Shoot lipids of tunicamycin-treated Arabidopsis thaliana seedlings: ire1a ire1b double mutant versus wild type (negative-mode LC-MS)

Arabidopsis thaliana seedlings were grown for 14 days in vitro on medium containing tunicamycin, an inhibitor of N-linked glycosylation that causes endoplasmic reticulum (ER) stress. IRE1A and IRE1B are the two ER-stress sensors that start the IRE1 branch of the unfolded protein response. Here shoots of an ire1a ire1b double mutant are compared with wild-type Col-0 shoots, both treated with tunicamycin, and apolar extracts were profiled by reverse-phase LC-MS in negative ion mode.

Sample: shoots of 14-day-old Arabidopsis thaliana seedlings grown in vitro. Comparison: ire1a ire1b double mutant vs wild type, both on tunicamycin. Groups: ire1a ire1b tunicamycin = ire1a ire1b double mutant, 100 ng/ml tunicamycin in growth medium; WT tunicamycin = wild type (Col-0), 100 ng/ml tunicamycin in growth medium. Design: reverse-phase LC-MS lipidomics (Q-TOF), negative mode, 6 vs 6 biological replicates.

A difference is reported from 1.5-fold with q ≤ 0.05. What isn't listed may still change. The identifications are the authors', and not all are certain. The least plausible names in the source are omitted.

Of 79 compounds tested, 6 were higher and none lower in “ire1a ire1b tunicamycin” than in “WT tunicamycin”.

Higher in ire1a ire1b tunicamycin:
{"name": "PC 18:3_18:2;O", "factor": "1.9x", "replicates_agreeing": "6/6", "q": 0.04}
{"name": "Cer 18:1;O3/24:0", "factor": "1.8x", "replicates_agreeing": "6/6", "q": 0.005}
{"name": "PC 18:2_11:0;O", "factor": "1.7x", "replicates_agreeing": "6/6", "q": 0.03}
{"name": "Cer 18:1;O3/26:0;O", "factor": "1.7x", "replicates_agreeing": "6/6", "q": 0.02}
{"name": "PC 18:3_11:0;O", "factor": "1.6x", "replicates_agreeing": "6/6", "q": 0.02}
{"name": "PG 16:0_16:0", "factor": "1.6x", "replicates_agreeing": "6/6", "q": 0.03}

The species that rise significantly in the double mutant include phosphatidylcholines carrying an oxidized, truncated 11-carbon chain and ceramides built on a trihydroxy sphingoid base with very-long-chain fatty acids, the typical plant ceramide type. These significant changes are modest, under twofold.